## DG 36:1

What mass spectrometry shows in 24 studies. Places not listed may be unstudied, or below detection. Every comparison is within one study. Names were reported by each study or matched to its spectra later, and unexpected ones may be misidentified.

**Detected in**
- blood plasma (Homo sapiens) | 2 studies
- skeletal muscle (Homo sapiens) | 1 study
- heart left ventricle (Homo sapiens) | 1 study
- neuroblastoma PDX-derived organoid cells (Homo sapiens) | 1 study
- breast milk (Homo sapiens) | 1 study
- lung (Homo sapiens) | 1 study
- gingiva (Homo sapiens) | 1 study
- THP-1 macrophages (Homo sapiens) | 1 study
- OVCAR-8 cells (Homo sapiens) | 1 study
- gastrocnemius muscle (Mus musculus) | 1 study
- C2C12 cells (Mus musculus) | 1 study
- heart (Mus musculus) | 1 study
- inner ear (Mus musculus) | 1 study
- brown adipose tissue (Mus musculus) | 1 study
- liver (Mus musculus) | 1 study
- cultured cells (Pseudomonas aeruginosa) | 1 study
- cultured cells (Saccharomyces cerevisiae) | 1 study
- cultured cells (Schizosaccharomyces pombe) | 1 study

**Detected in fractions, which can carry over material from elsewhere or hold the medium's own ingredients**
- abdomen, cuticle surface (Drosophila melanogaster) | 1 study
- BV-2 cells, culture medium (Mus musculus) | 1 study
- brain, synaptic junctions (Mus musculus) | 1 study
- hepatocytes, lipid droplets (Mus musculus) | 1 study
- brain, crude synaptosomal fraction (Rattus norvegicus) | 1 study
- brain, synaptic junctions (Rattus norvegicus) | 1 study

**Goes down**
- SV40 large T-immortalized mouse embryonic fibroblasts; TOFA (8 h) vs DMSO: 1.9× (n=3)
- SV40 large T-immortalized mouse embryonic fibroblasts; TOFA plus erastin vs erastin alone (8 h): 2× (n=3)